Dehydroepiandrosterone

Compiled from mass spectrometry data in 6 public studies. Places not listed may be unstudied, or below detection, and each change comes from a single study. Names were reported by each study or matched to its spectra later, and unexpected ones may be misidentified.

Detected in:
* blood plasma (Homo sapiens); 3 studies
* blood serum (Homo sapiens); 2 studies

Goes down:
* blood plasma of patients with non-severe COVID-19; 30 days after discharge vs acute COVID-19: 4.3-fold (n=40)
* morning urine of adult women; systemic lupus erythematosus vs healthy: 19-fold (n=15)